Arachidonate-containing phospholipids and lysophospholipids in resting human platelets

Platelets were washed out of blood from healthy volunteers and kept unstimulated in buffer, then their lipids were extracted. A targeted method measured a chosen panel of glycerophospholipids, mostly species carrying arachidonic acid (20:4), which is the store that platelets draw on for eicosanoid signalling once activated. Lysophospholipids, which are left behind when phospholipase A2 removes a fatty acid, were also measured.

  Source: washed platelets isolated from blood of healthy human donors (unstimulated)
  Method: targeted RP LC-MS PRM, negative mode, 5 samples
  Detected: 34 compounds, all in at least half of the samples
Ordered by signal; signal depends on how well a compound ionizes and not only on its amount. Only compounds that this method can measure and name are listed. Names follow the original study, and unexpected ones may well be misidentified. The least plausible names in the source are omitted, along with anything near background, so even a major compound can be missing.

PE 18:0_20:4; PS 18:0_20:4; PC 18:0_20:4; PC 16:0_20:4; PI 18:0_20:4; PE 18:1_20:4; PE 16:0_20:4; PA 18:0_20:4; LPE 20:4; PC 18:1_20:4; LPC 16:0.
LPC 18:0; PS 18:1_20:4; LPE 22:4; PE 20:1_20:4; LPE 18:0; PC 20:1_20:4; PI 18:1_20:4; LPE 22:5; LPE 18:1; LPC 18:1; PI 16:0_20:4.
PS 20:1_20:4; LPE 16:0; PC 16:1_20:4; LPE 18:2; LPC 18:2; PG 18:0_20:4; PI 20:1_20:4; LPE 20:5; LPC 20:4; PI 17:0_20:4; PE 16:1_20:4.
LPI 18:0.

Phosphatidylethanolamine, phosphatidylserine, phosphatidylcholine and phosphatidylinositol species carrying stearate (18:0) with arachidonate give the strongest signals, in keeping with the role of these pools as the platelet's arachidonate reservoir. The method targets a fixed panel rather than the whole lipidome, and signal intensities from different lipid classes ionise differently, so the ranking across classes does not give their relative amounts.